== PG 30:1 ==

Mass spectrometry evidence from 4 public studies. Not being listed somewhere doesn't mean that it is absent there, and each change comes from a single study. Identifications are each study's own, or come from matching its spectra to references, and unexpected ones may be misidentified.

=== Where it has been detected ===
• cultured cells (Chaetoceros tenuissimus)  1 study
• cultured cells (Pseudomonas aeruginosa)  1 study
• ocean water column (microbial community)  1 study

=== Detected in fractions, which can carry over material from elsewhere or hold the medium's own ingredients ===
• cultured cells, extracellular vesicles (Bacillus cereus)  1 study